## Polydatin

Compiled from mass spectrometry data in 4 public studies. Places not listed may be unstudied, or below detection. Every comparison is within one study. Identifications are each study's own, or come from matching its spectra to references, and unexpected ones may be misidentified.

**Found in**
wine (Vitis vinifera) [2 studies]
needle (Pinus nigra) [1 study]
cane (Vitis vinifera) [1 study]